**PA 18:3_18:3**

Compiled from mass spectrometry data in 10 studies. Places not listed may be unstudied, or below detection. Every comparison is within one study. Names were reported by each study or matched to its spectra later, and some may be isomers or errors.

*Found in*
root (Brassica rapa) | 1 study
seed (Camellia weiningensis) | 1 study
fruit (Fragaria × ananassa) | 1 study
mycelium (Glomerella cingulata) | 1 study
shoot (Lavandula angustifolia) | 1 study
flower bud (Malus domestica) | 1 study
seedling (Oryza sativa) | 1 study
pod (Phaseolus vulgaris) | 1 study
seed (Vicia faba) | 1 study
berry (Vitis vinifera) | 1 study

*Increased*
developing seeds of Vicia faba; vegetable cultivar TongCanXian No.7 vs grain cultivar QiDou No.2, both at 30 days after anthesis: 2.4× (n=6)

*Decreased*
developing seeds of Vicia faba; 45 vs 30 days after anthesis, grain cultivar QiDou No.2: 9× (n=6)
developing seeds of Vicia faba; 45 vs 30 days after anthesis, vegetable cultivar TongCanXian No.7: 48× (n=6)